# Metabolites named in serum of women with advanced breast cancer before CDK4/6 inhibitor therapy (HILIC LC-MS/MS, negative mode)

Serum was collected from women with hormone receptor-positive, HER2-negative advanced breast cancer before they started a CDK4/6 inhibitor (palbociclib or abemaciclib) with endocrine therapy. CDK4/6 inhibitors block phosphorylation of the Rb protein and arrest tumour cells in G1. The serum was deproteinized with methanol and acetonitrile and profiled by untargeted hydrophilic-interaction LC-MS/MS in negative ion mode. The list gives compound names without amounts and covers all patients together.

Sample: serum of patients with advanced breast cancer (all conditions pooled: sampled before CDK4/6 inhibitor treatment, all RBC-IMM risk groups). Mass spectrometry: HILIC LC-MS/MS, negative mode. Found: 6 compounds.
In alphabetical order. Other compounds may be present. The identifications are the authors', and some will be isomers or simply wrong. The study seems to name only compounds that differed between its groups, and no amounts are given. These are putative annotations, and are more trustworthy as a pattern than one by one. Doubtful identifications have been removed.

2-Hydroxy-3-methylbutyric acid
3-Methoxy-4-hydroxyphenylglycol sulfate
Ethylmalonic acid
Indoxyl sulfate
Phenylalanine
Threonic acid

The names span an essential amino acid (phenylalanine), small organic acids (ethylmalonic acid, 2-hydroxy-3-methylbutyric acid, threonic acid) and sulfate conjugates. Indoxyl sulfate derives from gut-bacterial breakdown of tryptophan, and 3-methoxy-4-hydroxyphenylglycol sulfate is a conjugated metabolite of norepinephrine. The list is short and unranked, so it says nothing about relative abundance.